**Galloyl-HHDP-glucose**

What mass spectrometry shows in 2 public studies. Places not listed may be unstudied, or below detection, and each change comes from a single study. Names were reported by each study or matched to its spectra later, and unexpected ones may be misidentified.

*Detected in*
tea infusion (Camellia sinensis) [1 study]
root (Paeonia lactiflora) [1 study]

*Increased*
roots of Paeonia lactiflora (white peony) plants; tea intercropping vs monocropping, fourth sampling: 1.6x (n=3)

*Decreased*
roots of Paeonia lactiflora (white peony) plants; fourth vs first sampling (60 days later), tea intercropping: 1.7x (n=3)
infusions of Gougunao green tea made from Camellia sinensis leaves; mechanical–manual hybrid vs fully mechanical fixation: 1.6x (n=3)